Metabolites detected in sham-operated wild-type mouse kidney

Kidneys were taken from male wild-type mice on a BALB/c background a week after sham surgery, in which the flank was opened as for unilateral ureteral obstruction but the ureter was left untied. These animals were the healthy controls in a study of how the DNA-repair kinase DNA-PKcs drives kidney fibrosis and metabolic reprogramming; the study found this effect probably does not act through DNA repair, since loss of DNA-PKcs did not increase DNA double-strand breaks. Whole-tissue extracts were profiled by untargeted reverse-phase liquid chromatography–tandem mass spectrometry in positive and negative ion modes.

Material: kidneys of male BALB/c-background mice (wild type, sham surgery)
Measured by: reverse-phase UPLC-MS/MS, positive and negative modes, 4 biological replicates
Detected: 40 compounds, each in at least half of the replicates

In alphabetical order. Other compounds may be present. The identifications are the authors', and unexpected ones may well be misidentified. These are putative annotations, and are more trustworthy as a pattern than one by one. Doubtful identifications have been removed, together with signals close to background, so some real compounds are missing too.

1-Methylnicotinamide
2,3,4,5-Tetrahydropyridine-2-carboxylic acid
2-Aminoadipic acid
4-Pyridoxic acid
5'-Methylthioadenosine
5-Hydroxylysine
Adenine
AMP
Argininosuccinic acid
Aspartic acid
CAR 16:0
Citrulline
CMP
Cysteine
Dimethylglycine
Guanosine
Inosine
Kynurenic acid
Lysine
Methionine
Methionine sulfoxide
N-Acetylhistamine
N6-Acetyllysine
Nicotinic acid
Oleic acid
Ornithine
Pantothenic acid
Pipecolic acid
Pyroglutamic acid
Riboflavin
Sphinganine
Succinic acid
Threonine
Thymine
Tryptophan
Tyrosine
Uracil
Uric acid
Uridine
Xanthine

Several pathways are represented together. Arginine-handling intermediates include citrulline, argininosuccinic acid and ornithine; the kidney makes arginine from citrulline. Lysine breakdown appears as pipecolic acid, 2-aminoadipic acid and tetrahydropyridine-2-carboxylic acid, and purine catabolism as inosine, xanthine and uric acid.